TG 18:0_18:2_18:2

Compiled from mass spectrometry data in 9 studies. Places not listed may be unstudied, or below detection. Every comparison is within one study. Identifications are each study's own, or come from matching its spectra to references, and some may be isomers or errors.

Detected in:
- liver (Mus musculus) — 3 studies
- skin (Anas platyrhynchos) — 1 study
- seed (Coffea arabica) — 1 study
- tear fluid (Homo sapiens) — 1 study
- blood serum (Homo sapiens) — 1 study
- colon (Mus musculus) — 1 study
- abdominal subcutaneous adipose tissue (Sus scrofa) — 1 study
- perivascular adipose tissue (Sus scrofa) — 1 study
- bone marrow adipose tissue (Sus scrofa) — 1 study
- mesenteric adipose tissue (Sus scrofa) — 1 study
- epicardial adipose tissue (Sus scrofa) — 1 study
- omental adipose tissue (Sus scrofa) — 1 study
- subcutaneous adipose tissue (Sus scrofa) — 1 study
- intermuscular adipose tissue (Sus scrofa) — 1 study
- mammary adipose tissue (Sus scrofa) — 1 study
- pericardial adipose tissue (Sus scrofa) — 1 study
- perirenal adipose tissue (Sus scrofa) — 1 study
- retroperitoneal adipose tissue (Sus scrofa) — 1 study
- spleen-associated adipose tissue (Sus scrofa) — 1 study

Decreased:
- dry eye disease vs healthy [human tear fluid collected on Schirmer strips]: 2.3× (n=3)